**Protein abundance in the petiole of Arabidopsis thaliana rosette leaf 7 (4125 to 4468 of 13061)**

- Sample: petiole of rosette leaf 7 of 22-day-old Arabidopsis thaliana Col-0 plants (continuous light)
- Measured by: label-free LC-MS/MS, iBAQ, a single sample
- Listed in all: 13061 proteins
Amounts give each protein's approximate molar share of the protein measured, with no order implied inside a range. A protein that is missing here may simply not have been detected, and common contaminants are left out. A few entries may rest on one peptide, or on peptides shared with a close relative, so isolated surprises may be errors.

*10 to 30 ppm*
- 3AT1 – Coumaroyl-CoA:anthocyanidin 3-O-glucoside-6''-O-coumaroyltransferase 1 [Q9ZWB4]
- 4CLL9 – 4-coumarate--CoA ligase-like 9 [Q84P23]
- AAE13 – Malonate--CoA ligase [Q8H151]
- ACA7 – Putative calcium-transporting ATPase 7, plasma membrane-type [O64806]
- ACBP1 – Acyl-CoA-binding domain-containing protein 1 [Q9SM23]
- AGD12 – ADP-ribosylation factor GTPase-activating protein AGD12 [Q9FVJ3]
- AGT3 – Alanine--glyoxylate aminotransferase 2 homolog 2, mitochondrial [Q94AL9]
- AL1 – PHD finger protein ALFIN-LIKE 1 [Q9FFF5]
- AL3 – PHD finger protein ALFIN-LIKE 3 [Q9M2B4]
- AL4 – PHD finger protein ALFIN-LIKE 4 [O81488]
- ALAAT2 – Alanine aminotransferase 2, mitochondrial [Q9LDV4]
- ARD4 – Acireductone dioxygenase 4 [Q8H185]
- ARL8B – ADP-ribosylation factor-like protein 8b [Q93Y31]
- At1g02960 – Kinetochore protein [AT1G02960]
- At1g03210 – Uncharacterized protein [AT1G03210]
- At1g04290 – (thale cress) hypothetical protein [AT1G04290]
- At1g05720 – Selenoprotein F [AT1G05720]
- At1g09160 – Probable protein phosphatase 2C 5 [O80492]
- At1g09390 – GDSL esterase/lipase At1g09390 [O80522]
- At1g10580 – Pre-mRNA-processing factor 17 [AT1G10580]
- At1g10865 – Cytochrome C oxidase assembly factor [AT1G10865]
- At1g11090 – (thale cress) hypothetical protein [AT1G11090]
- At1g11820 – Glucan endo-1,3-beta-glucosidase 1 [O65399]
- At1g14010 – Transmembrane emp24 domain-containing protein p24delta7 [Q8GYG1]
- At1g16870 – Small ribosomal subunit protein mS29 [AT1G16870]
- At1g19880 – Regulator of chromosome condensation (RCC1) family protein [AT1G19880]
- At1g23460 – endo-polygalacturonase [AT1G23460]
- AT1G25260
- At1g28580 – GDSL esterase/lipase At1g28580 [Q9FXJ2]
- At1g29530 – At1g29530 [AT1G29530]
- At1g33680 – KH domain-containing protein [AT1G33680]
- At1g36050 – Uncharacterized protein At1g36050 [AT1G36050]
- At1g47820 – (thale cress) hypothetical protein [AT1G47820]
- At1g48200 – At1g48200 [AT1G48200]
- AT1G48550
- At1g50920 – Nucleolar GTP-binding protein 1 [Q9C6I8]
- At1g51560 – CREG-like beta-barrel domain-containing protein [AT1G51560]
- At1g56423 – Uncharacterized protein [AT1G56423]
- At1g59600 – ZCW7 [AT1G59600]
- At1g62150 – Mitochondrial transcription termination factor family protein [AT1G62150]
- At1g63820 – CCT motif family protein [AT1G63820]
- At1g64680 – At1g64680 [AT1G64680]
- At1g65900 – Plant/protein [AT1G65900]
- At1g66940 – non-specific serine/threonine protein kinase [AT1G66940]
- At1g69340 – (thale cress) hypothetical protein [AT1G69340]
- AT1G70200
- At2g01190 – AT2G01190 protein [AT2G01190]
- At2g03640 – At2g03640 [AT2G03640]
- At2g04690 – Pyridoxamine 5'-phosphate oxidase family protein [AT2G04690]
- At2g14880 – DM2 domain-containing protein [AT2G14880]
- At2g17972 – Expressed protein [AT2G17972]
- At2g18990 – Thioredoxin domain-containing protein 9 homolog [O64628]
- At2g26340 – Expressed protein [AT2G26340]
- At2g33600 – CRL2 [AT2G33600]
- At2g35790 – (thale cress) hypothetical protein [AT2G35790]
- At2g37230 – Large ribosomal subunit protein mL102 (rPPR5) [Q9ZUU3]
- At2g37540 – NAD(P)-binding Rossmann-fold superfamily protein [AT2G37540]
- At2g39630 – Nucleotide-diphospho-sugar transferases superfamily protein [AT2G39630]
- At2g39750 – Probable methyltransferase PMT11 [O22285]
- At2g39805 – Protein YIP [AT2G39805]
- At2g40280 – Probable methyltransferase PMT23 [Q9SIZ3]
- At2g42320 – Uncharacterized protein At2g42320 [AT2G42320]
- At2g44230 – At2g44230/F4I1.4 [AT2G44230]
- At2g44525 – NADH dehydrogenase [ubiquinone] 1 alpha subcomplex assembly factor 3 [AT2G44525]
- At3g01060 – Lysine-tRNA ligase [AT3G01060]
- At3g01130 – ATP synthase E chain [AT3G01130]
- At3g01590 – glucose-6-phosphate 1-epimerase [AT3G01590]
- At3g02510 – Regulator of chromosome condensation (RCC1) family protein [AT3G02510]
- AT3G05750
- At3g06410 – Zinc finger CCCH domain-containing protein 34 [Q9SQU4]
- At3g07140 – GPI transamidase component Gpi16 subunit family protein [AT3G07140]
- At3g07180 – GPI transamidase component PIG-S-like protein [AT3G07180]
- AT3G07750
- At3g07810 – Putative RNA-binding protein [AT3G07810]
- At3g13060 – YTH domain-containing family protein [AT3G13060]
- At3g13800 – At3g13800 [AT3G13800]
- At3g15180 – ARM repeat superfamily protein [AT3G15180]
- At3g16565 – Threonyl and alanyl tRNA synthetase second additional domain-containing protein [AT3G16565]
- At3g17900 – AT3g17900/MEB5_12 [AT3G17900]
- At3g18410 – NADH dehydrogenase [ubiquinone] 1 beta subcomplex subunit 10-B [Q94C12]
- At3g18430 – Calcineurin b subunit (Protein phosphatase 2b regulatory subunit)-like protein [AT3G18430]
- At3g18790 – (thale cress) hypothetical protein [AT3G18790]
- At3g19810 – Large ribosomal RNA subunit accumulation protein YCED homolog 1, chloroplastic [Q9LT27]
- At3g21400 – Dynein beta chain, ciliary protein [AT3G21400]
- At3g22290 – Endoplasmic reticulum vesicle transporter protein [AT3G22290]
- At3g25545 – AT3g25550/MWL2_17 [AT3G25545]
- At3g25940 – DNA-directed RNA polymerase subunit [AT3G25940]
- At3g26380 – Alpha-galactosidase [AT3G26380]
- At3g26700 – non-specific serine/threonine protein kinase [AT3G26700]
- At3g28760 – 3-dehydroquinate synthase [AT3G28760]
- At3g44380 – Water stress and hypersensitive response domain-containing protein [AT3G44380]
- At3g46100 – Histidine--tRNA ligase, chloroplastic/mitochondrial [O82413]
- At3g48380 – Probable Ufm1-specific protease [Q9STL8]
- AT3G51610
- At3g51980 – Nucleotide exchange factor Fes1 domain-containing protein [AT3G51980]
- At3g52390 – At3g52390 [AT3G52390]
- At3g54570 – (thale cress) hypothetical protein [AT3G54570]
- At3g54760 – Dentin sialophosphoprotein-like protein [AT3G54760]
- At3g57790 – Pectin lyase-like superfamily protein [AT3G57790]
- At3g59650 – Large ribosomal subunit protein mL43 [AT3G59650]
- At3g61080 – Protein-ribulosamine 3-kinase, chloroplastic [Q9LEW8]
- At3g61180 – RING-type E3 ubiquitin transferase [AT3G61180]
- At4g01037 – Protein WHAT'S THIS FACTOR 1 homolog, chloroplastic [A0MFS5]
- At4g01040 – Chitinase domain-containing protein 1 [AT4G01040]
- At4g01130 – GDSL esterase/lipase At4g01130 [Q9M153]
- At4g02725 – At4g02725 [AT4G02725]
- At4g03200 – Uncharacterized protein At4g03200 [AT4G03200]
- At4g05150 – Uncharacterized protein AT4g05150 [AT4G05150]
- At4g08350 – Putative transcription elongation factor SPT5 homolog 1 [Q9STN3]
- At4g11790 – Uncharacterized protein AT4g11790 [AT4G11790]
- At4g13500 – At4g13500 [AT4G13500]
- At4g16770 – AT4G16770 protein [AT4G16770]
- At4g18253 – Receptor Serine/Threonine kinase-like protein [AT4G18253]
- At4g23470 – PLAC8 family protein [AT4G23470]
- At4g24090 – Uncharacterized protein AT4g24090 [AT4G24090]
- At4g24730 – Manganese-dependent ADP-ribose/CDP-alcohol diphosphatase [Q9SB68]
- At4g26550 – Vesicle transport protein [AT4G26550]
- At4g27390 – Uncharacterized protein AT4g27390 [AT4G27390]
- At4g33625 – At4g33625 [AT4G33625]
- At4g33740 – Myb-like protein X [AT4G33740]
- At4g36440 – G-protein coupled receptor [AT4G36440]
- At4g37820 – Transmembrane protein [AT4G37820]
- At4g40042 – Signal peptidase complex subunit 1 [AT4G40042]
- At5g01210 – AT5g01210/F7J8_190 [AT5G01210]
- AT5G02710
- At5g05200 – Uncharacterized aarF domain-containing protein kinase At5g05200, chloroplastic [Q9ASX5]
- At5g13560 – At5g13560 [AT5G13560]
- At5g14430 – Probable methyltransferase PMT9 [Q8VZV7]
- At5g14720 – Uncharacterized protein At5g14720 [AT5G14720]
- At5g16040 – At5g16040 [AT5G16040]
- AT5G16550
- At5g18200 – ADP-glucose phosphorylase [Q9FK51]
- At5g20970 – HSP20-like chaperones superfamily protein [AT5G20970]
- At5g23390 – AT5g23390/T32G24_2 [AT5G23390]
- At5g23535 – (thale cress) hypothetical protein [AT5G23535]
- At5g23575 – Uncharacterized protein At5g23575 [AT5G23575]
- AT5G23760
- At5g24260 – At5g24260 [AT5G24260]
- At5g25940 – Nodulin-like protein [AT5G25940]
- At5g28040 – Probable transcription factor At5g28040 [F4K5T4]
- At5g34940 – Heparanase-like protein 3 [Q9FZP1]
- AT5G35430
- At5g38360 – Uncharacterized protein At5g38360 [AT5G38360]
- At5g38840 – FHA domain-containing protein [AT5G38840]
- At5g40020 – Thaumatin-like protein [AT5G40020]
- AT5G40660
- AT5G42150
- At5g42250 – Alcohol dehydrogenase-like 7 [Q9FH04]
- At5g44410 – Berberine bridge enzyme-like 27 [Q9FI25]
- At5g45160 – Protein ROOT HAIR DEFECTIVE 3 homolog 2 [Q9FKE9]
- At5g45510 – Probable disease resistance protein At5g45510 [Q8VZC7]
- At5g48370 – HotDog ACOT-type domain-containing protein [AT5G48370]
- At5g50100 – Uncharacterized protein At5g50100, chloroplastic [Q8W485]
- AT5G50310
- AT5G51400
- At5g51880 – Fe2OG dioxygenase domain-containing protein [AT5G51880]
- At5g53860 – Uncharacterized protein At5g53860 [AT5G53860]
- AT5G56020
- At5g57170 – L-dopachrome isomerase [AT5G57170]
- At5g58640 – (thale cress) hypothetical protein [AT5G58640]
- At5g61220 – (thale cress) hypothetical protein [AT5G61220]
- At5g64816 – Uncharacterized protein At5g64816 [Q8L8Q8]
- At5g67130 – PI-PLC X domain-containing protein At5g67130 [Q93XX5]
- ATS3B – Embryo-specific protein ATS3B [Q6NPM5]
- ATXR2 – Histone-lysine N-methyltransferase ATXR2 [Q5PP37]
- BGAL3 – Beta-galactosidase 3 [Q9SCV9]
- BGAL5 – Beta-galactosidase 5 [Q9MAJ7]
- BGLU33 – Beta-glucosidase 33 [O48779]
- BIG2 – Brefeldin A-inhibited guanine nucleotide-exchange protein 2 [Q9LZX8]
- CB5LP – Cytochrome B5-like protein [O22704]
- CDC5 – Cell division cycle 5-like protein [P92948]
- CDKC-2 – Cyclin-dependent kinase C-2 [Q8W4P1]
- CHI-B – Basic endochitinase B [P19171]
- CID11 – Polyadenylate-binding protein-interacting protein 11 [Q9LPI5]
- CLC-C – Chloride channel protein CLC-c [Q96282]
- CLPX1 – CLP protease regulatory subunit CLPX1, mitochondrial [Q9FK07]
- CML35 – Probable calcium-binding protein CML35 [P30188]
- COI1 – Coronatine-insensitive protein 1 [O04197]
- COQ3 – Ubiquinone biosynthesis O-methyltransferase, mitochondrial [O49354]
- CPRD49 – GDSL esterase/lipase CPRD49 [Q9SRM5]
- CRWN4 – Protein CROWDED NUCLEI 4 [Q9FLH0]
- CRY1 – Cryptochrome-1 [Q43125]
- CSLA2 – Glucomannan 4-beta-mannosyltransferase 2 [Q9FNI7]
- CSLE1 – Cellulose synthase-like protein E1 [Q8VZK9]
- CSN4 – COP9 signalosome complex subunit 4 [Q8L5U0]
- CUL3A – Cullin-3A [Q9ZVH4]
- CYP23 – Peptidyl-prolyl cis-trans isomerase CYP23 [Q8LDR3]
- CYP71B20 – Cytochrome P450 71B20 [Q9LTM3]
- CYP89A2 – Cytochrome P450 89A2 [Q42602]
- DAPB3 – Dihydrodipicolinate reductase-like protein CRR1, chloroplastic [Q9FJ82]
- DBR1 – Lariat debranching enzyme [Q94K01]
- DGK5 – Diacylglycerol kinase 5 [Q9C5E5]
- DHNAT1 – 1,4-dihydroxy-2-naphthoyl-CoA thioesterase 1 [Q9SX65]
- ECA2 – Calcium-transporting ATPase 2, endoplasmic reticulum-type [O23087]
- ECH – Golgi apparatus membrane protein-like protein ECHIDNA [Q8LEK2]
- ELF5A-1 – Eukaryotic translation initiation factor 5A-1 [Q9XI91]
- ENODL5 – Early nodulin-like protein 5 [Q9LII0]
- ENT1 – Equilibrative nucleotide transporter 1 [Q8VXY7]
- FHY – Bifunctional riboflavin kinase/FMN phosphatase [Q84MD8]
- FHY1 – Flavin mononucleotide hydrolase 1, chloroplatic [Q84VZ1]
- FKBP17-1 – Peptidyl-prolyl cis-trans isomerase FKBP17-1, chloroplastic [O81864]
- FLS1 – Flavonol synthase/flavanone 3-hydroxylase [Q96330]
- FTSH9 – ATP-dependent zinc metalloprotease FTSH 9, chloroplastic [Q9FIM2]
- FTSHI1 – Probable inactive ATP-dependent zinc metalloprotease FTSHI 1, chloroplastic [O22993]
- FTSHI4 – Probable inactive ATP-dependent zinc metalloprotease FTSHI 4, chloroplastic [F4KF14]
- FTSHI5 – Probable inactive ATP-dependent zinc metalloprotease FTSHI 5, chloroplastic [F4J3N2]
- GAUT11 – Hexosyltransferase GAUT11 [Q949Q1]
- GAUT4 – Probable galacturonosyltransferase 4 [Q93ZX7]
- GB1 – Guanine nucleotide-binding protein subunit beta [P49177]
- GCD1 – Small ribosomal subunit protein mS75 [Q9LVA9]
- GFA2 – Chaperone protein dnaJ GFA2, mitochondrial [Q8GWW8]
- GID8 – Protein GID8 homolog [Q84WK5]
- GLO3 – Peroxisomal (S)-2-hydroxyacid oxidase GLO3 [Q24JJ8]
- GMT1 – Glycosylinositol phosphorylceramide mannosyl transferase 1 [Q9LY62]
- GOS12 – Golgi SNAP receptor complex member 1-2 [O22151]
- GRV2 – DnaJ homolog subfamily C GRV2 [F4IVL6]
- GRXS2 – Monothiol glutaredoxin-S2 [Q8L8Z8]
- HDA5 – Histone deacetylase 5 [Q8RX28]
- HIPP07 – Heavy metal-associated isoprenylated plant protein 7 [Q9C5D3]
- HMGB4 – High mobility group B protein 4 [Q42344]
- HMGCL – Hydroxymethylglutaryl-CoA lyase, mitochondrial [O81027]
- HNL – Alpha-hydroxynitrile lyase [Q9LFT6]
- HOL3 – Probable thiol methyltransferase 2 [Q6AWU6]
- HPD – 4-hydroxyphenylpyruvate dioxygenase [P93836]
- HSP90-4 – Heat shock protein 90-4 [O03986]
- IAR1 – IAA-alanine resistance protein 1 [Q9M647]
- IBR5 – Protein-tyrosine-phosphatase IBR5 [Q84JU4]
- IMPA3 – Importin subunit alpha-3 [O04294]
- IQM1 – IQ domain-containing protein IQM1 [O82645]
- KEU – SNARE-interacting protein KEULE [Q9C5X3]
- KIN11 – SNF1-related protein kinase catalytic subunit alpha KIN11 [P92958]
- KINB2 – SNF1-related protein kinase regulatory subunit beta-2 [Q9SCY5]
- KNAT4 – Homeobox protein knotted-1-like 4 [P48001]
- KOC1 – Protein KINASE OF THE OUTER CHLOROPLAST MEMBRANE 1 [Q8RWX4]
- KTI5 – Kunitz trypsin inhibitor 5 [Q9LMU2]
- LARP1A – La-related protein 1A [Q940X9]
- LARP6A – La-related protein 6A [Q94A38]
- LCD – L-cysteine desulfhydrase [Q9M1R1]
- LRR1 – Leucine-rich repeat protein 1 [Q9FPJ5]
- LSM4 – Sm-like protein LSM4 [F4K4E3]
- LSM6B – Sm-like protein LSM36B [O22823]
- LURP1 – Protein LURP1 [Q9ZQR8]
- MAPDA – N6-mAMP deaminase [Q8LPL7]
- MCTP6 – Multiple C2 domain and transmembrane region protein 6 [Q9SKA3]
- MFDX2 – Adrenodoxin-like protein 2, mitochondrial [Q8S904]
- MIRO2 – Mitochondrial Rho GTPase 2 [F4J0W4]
- MitHPPK/DHPS – Folate synthesis bifunctional protein, mitochondrial [Q9SZV3]
- MKK5 – Mitogen-activated protein kinase kinase 5 [Q8RXG3]
- MNS1 – Mannosyl-oligosaccharide 1,2-alpha-mannosidase MNS1 [Q9C512]
- MOCS3 – Adenylyltransferase and sulfurtransferase MOCS3 [Q9ZNW0]
- MSL1 – Mechanosensitive ion channel protein 1, mitochondrial [Q8VZL4]
- MSRA3 – Peptide methionine sulfoxide reductase A3 [Q9LY14]
- NHL12 – NDR1/HIN1-like protein 12 [Q9SJ54]
- NIC1 – Nicotinamidase 1 [Q8S8F9]
- NOL – Chlorophyll(ide) b reductase NOL, chloroplastic [Q8LEU3]
- NOP5-1 – Probable nucleolar protein 5-1 [O04658]
- NRPB1 – DNA-directed RNA polymerase II subunit RPB1 [P18616]
- NUDT6 – Nudix hydrolase 6 [Q9SJC4]
- NUP155 – Nuclear pore complex protein NUP155 [F4HXV6]
- NUP58 – Nuclear pore complex protein NUP58 [Q8RWH9]
- OEP21A – Outer envelope pore protein 21A, chloroplastic [Q6ID99]
- OEP7 – Outer envelope membrane protein 7 [Q9SVC4]
- OFUT15 – O-fucosyltransferase 15 [F4HYR4]
- P4H1 – Prolyl 4-hydroxylase 1 [Q9ZW86]
- P4H3 – Probable prolyl 4-hydroxylase 3 [Q9LN20]
- P4H9 – Probable prolyl 4-hydroxylase 9 [Q8VZJ7]
- PABN2 – Polyadenylate-binding protein 2 [Q9FJN9]
- PAI2 – N-(5'-phosphoribosyl)anthranilate isomerase 2, chloroplastic [Q42527]
- PAL2 – Phenylalanine ammonia-lyase 2 [P45724]
- PAP11 – Probable plastid-lipid-associated protein 11, chloroplastic [O81304]
- PAS1 – Peptidyl-prolyl cis-trans isomerase PASTICCINO1 [Q7DMA9]
- PBL11 – Probable serine/threonine-protein kinase PBL11 [P43293]
- PDS5C – Sister chromatid cohesion protein PDS5 homolog C [Q8GUP3]
- PER50 – Peroxidase 50 [Q43731]
- PER51 – Peroxidase 51 [Q9SZE7]
- PER67 – Peroxidase 67 [Q9LVL2]
- PES2 – Phytyl ester synthase 2, chloroplastic [Q9LW26]
- PEX5 – Peroxisome biogenesis protein 5 [Q9FMA3]
- PNSB4 – Photosynthetic NDH subunit of subcomplex B 4, chloroplastic [Q8RXS1]
- PP2AB2 – Serine/threonine protein phosphatase 2A 55 kDa regulatory subunit B beta isoform [Q39247]
- PRMT14 – Probable histone-arginine methyltransferase 1.4 [A3KPF2]
- PTAC3 [AT3G04260]
- PUMPKIN – Uridylate kinase PUMPKIN, chloroplastic [Q9LSA9]
- PUR3 – Phosphoribosylglycinamide formyltransferase, chloroplastic [P52422]
- PUX3 – Plant UBX domain-containing protein 3 [Q9SUG6]
- PVA42 – Vesicle-associated protein 4-2 [Q8VYN2]
- PYG7 – Tetratricopeptide repeat domain-containing protein PYG7, chloroplastic [B9DHG0]
- RAD23B – Ubiquitin receptor RAD23b [Q84L33]
- RECA – DNA repair protein recA homolog 1, chloroplastic [Q39199]
- RER1B – Protein RER1B [O48671]
- RGLG4 – E3 ubiquitin-protein ligase RGLG4 [Q9SAL0]
- RH20 – DEAD-box ATP-dependent RNA helicase 20 [Q9C718]
- RMD5 – Protein RMD5 homolog [Q9T075]
- RPH1 – Protein RESISTANCE TO PHYTOPHTHORA 1, chloroplastic [Q9ZU82]
- RPN9A – 26S proteasome non-ATPase regulatory subunit 13 homolog A [Q8RWF0]
- RPS9C – Small ribosomal subunit protein uS4y [Q9FLF0]
- SAE1B-2 [AT5G50680]
- SARD4 – Protein SAR DEFICIENT 4 [Q9FLY0]
- SCAMP3 – Secretory carrier-associated membrane protein 3 [Q9M5P2]
- SCL30 – Serine/arginine-rich SC35-like splicing factor SCL30 [Q8L3X8]
- SCPL48 – Serine carboxypeptidase-like 48 [Q56WF8]
- SCPL9 – Serine carboxypeptidase-like 9 [O64811]
- SEC23A – Protein transport protein SEC23 A [Q84WV4]
- SEC3A – Exocyst complex component SEC3A [Q9SX85]
- SK2 – Shikimate kinase 2, chloroplastic [Q8GY88]
- SMD1A – Small nuclear ribonucleoprotein SmD1a [Q9SSF1]
- SPS2 – Probable sucrose-phosphate synthase 2 [Q9FY54]
- SPS4 – Sucrose-phosphate synthase 4 [F4JLK2]
- SPT6 – Transcription elongation factor SPT6 homolog [A8MS85]
- SQS1 – Squalene synthase 1 [P53799]
- SRP9 – Signal recognition particle 9 kDa protein [Q9SMU7]
- SSRP1 – FACT complex subunit SSRP1 [Q05153]
- STL2 – Probable glycosyltransferase STELLO2 [Q9SCN0]
- STR4A – Rhodanese-like domain-containing protein 4A, chloroplastic [Q56XR7]
- SYNC2 – Asparagine--tRNA ligase, cytoplasmic 2 [Q9SW95]
- SYNC3 – Asparagine--tRNA ligase, cytoplasmic 3 [Q9SSK1]
- SYP32 – Syntaxin-32 [Q9LK09]
- TBL45 – Protein trichome birefringence-like 45 [O80872]
- TET7 – Tetraspanin-7 [Q9SUD4]
- TET8 – Tetraspanin-8 [Q8S8Q6]
- THY-1 – Bifunctional dihydrofolate reductase-thymidylate synthase 1 [Q05762]
- TIC20-II – Protein TIC 20-II, chloroplastic [O82251]
- TIM50 – Mitochondrial import inner membrane translocase subunit TIM50 [Q8VYE2]
- TIR – Toll/interleukin-1 receptor-like protein [Q9SSN3]
- TOM2AH2 – Tetraspanin-18 [Q93XY5]
- TPR1 [AT4G30480]
- TPS1 – Alpha,alpha-trehalose-phosphate synthase [UDP-forming] 1 [Q9SYM4]
- TPS5 – Alpha,alpha-trehalose-phosphate synthase [UDP-forming] 5 [O23617]
- TRM82 [AT1G03110]
- TRS120 – Trafficking protein particle complex II-specific subunit 120 homolog [Q9FY61]
- U2AF65B – Splicing factor U2af large subunit B [Q8L716]
- UGT71D1 – UDP-glycosyltransferase 71D1 [O82383]
- UGT72B3 – UDP-glycosyltransferase 72B3 [Q9LNI1]
- UGT75D1 – UDP-glycosyltransferase 75D1 [O23406]
- UGT80A2 – Sterol 3-beta-glucosyltransferase UGT80A2 [Q9M8Z7]
- UMK1 – Probable UMP-CMP kinase 1 [Q8VY84]
- UMK2 – Probable UMP-CMP kinase 2 [Q6NMK6]
- VAC14 – Protein VAC14 homolog [Q9ZU97]
- VPS35A – Vacuolar protein sorting-associated protein 35A [Q7X659]
- VPS35C – Vacuolar protein sorting-associated protein 35C [A8R7K9]
- WAVH2 – Probable E3 ubiquitin-protein ligase WAVH2 [Q0WQX9]
- XCT – Protein XAP5 CIRCADIAN TIMEKEEPER [Q8H110]
- ycf2-A – Protein Ycf2 [P56786]
- ZEU1 – Thymidylate kinase [Q0WW55]